Title: Metabolites of microbial biofilm detached from UV-aged polyethylene microplastics in an anaerobic microcosm without sulfate (LC-MS, negative mode)

UV-aged polyethylene microplastics were incubated for 120 days in anaerobic microcosms without added sulfate. Surface-attached cells and metabolites were then detached by low-temperature ultrasonication into sterile water, extracted and profiled by untargeted reversed-phase LC-MS. UV ageing oxidizes the polymer surface, which is thought to make it easier for microbes to colonize and attack.

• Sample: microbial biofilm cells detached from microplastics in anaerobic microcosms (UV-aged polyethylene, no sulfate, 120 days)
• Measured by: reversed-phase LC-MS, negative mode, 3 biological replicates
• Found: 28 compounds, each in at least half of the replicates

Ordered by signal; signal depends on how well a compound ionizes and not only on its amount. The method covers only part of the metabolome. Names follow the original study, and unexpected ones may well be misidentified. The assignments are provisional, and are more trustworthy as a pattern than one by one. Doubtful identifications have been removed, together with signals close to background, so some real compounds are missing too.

• Lactic acid
• 3-Isopropylmalic acid
• Pyruvic acid
• 2-Oxoadipic acid
• Inosine
• Benzoic acid
• 2-Isopropylmalic acid
• Ketoleucine
• 3-Hydroxydodecanoic acid
• 2-Hydroxybutyric acid
• Succinic acid
• Tryptophan
• 1,6-Anhydro-N-acetylmuramic acid
• Uridine
• LPG 16:0
• Citramalic acid
• 3-Hydroxybutyric acid
• PG 16:0_18:1
• Guanosine
• 2-Hydroxy-3-methylpentanoic acid
• LPE 16:0
• LPE 18:1
• Alanine
• Glyceric acid
• Xanthine
• Xanthosine
• LPE 17:0
• Pro-Leu

Lactic acid dominates, as expected for fermentative metabolism when sulfate is not available as an electron acceptor. 2- and 3-isopropylmalate and ketoleucine are intermediates of leucine biosynthesis. Because the suspension includes metabolites washed off the surface, some of these compounds may be extracellular rather than intracellular.